Title: Small molecules in roots of germinating Sorghum bicolor GL98 seedlings, negative-ion LC-MS

Seeds of the drought-sensitive sorghum variety GL98 were germinated on filter paper for 72 h, either in water or in 20% polyethylene glycol (PEG), which lowers water availability and mimics drought. Roots were freeze-dried, extracted in 70% methanol and profiled by untargeted reverse-phase UPLC-QTOF mass spectrometry in negative-ion mode. This page pools both conditions to describe what the root extract contains overall.

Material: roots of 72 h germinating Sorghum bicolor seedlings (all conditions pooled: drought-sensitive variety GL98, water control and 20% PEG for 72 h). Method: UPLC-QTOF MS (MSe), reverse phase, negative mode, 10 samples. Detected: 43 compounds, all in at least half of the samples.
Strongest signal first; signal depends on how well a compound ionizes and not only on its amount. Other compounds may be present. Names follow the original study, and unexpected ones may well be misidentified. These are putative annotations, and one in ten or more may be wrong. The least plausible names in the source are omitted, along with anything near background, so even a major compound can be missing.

1. LPC 16:0
2. LPC 18:2
3. 9-HODE
4. LPC 18:1
5. Citric acid
6. LPI 18:2
7. LPE 18:2
8. LPA 18:1
9. Caffeic acid
10. 9,10,18-Trihydroxystearic acid
11. Maltotriose
12. 9-HOTrE
13. LPC 18:3
14. Malic acid
15. Histidine
16. Pantothenic acid
17. Naringenin
18. 4-Hydroxybenzaldehyde
19. Galacturonic acid
20. S-Adenosylhomocysteine
21. 4-Hydroxybenzoic acid
22. Leu-Gln
23. Arginine
24. Succinic acid
25. Eriodictyol
26. 12-OPDA
27. Lysine
28. Deoxyguanosine
29. Oleic acid
30. Pro-Phe
31. 3-Methyl-2-oxovaleric acid
32. Xylose
33. Pipecolic acid
34. Pyridoxamine
35. Ketoleucine
36. Glucose
37. Jasmonic acid
38. Pro-Asn
39. Coniferyl aldehyde  detected in 9 of 10
40. Pro-Ser
41. Pyridoxine
42. Pro-Leu  detected in 6 of 10
43. CDP  detected in 6 of 10

Lysophospholipids, mainly lysophosphatidylcholines with 16:0 and 18:2 chains, and the linoleate oxidation product 9-HODE give the strongest signals, followed by the tricarboxylic acid cycle acid citric acid; malic acid, from the same cycle, gives a weaker signal. The flavanones naringenin and eriodictyol, early intermediates of flavonoid biosynthesis, are detected along with caffeic acid and coniferyl aldehyde from the phenylpropanoid pathway. Signal strength in electrospray depends on how readily each compound ionizes, so the order reflects detector response rather than relative amounts.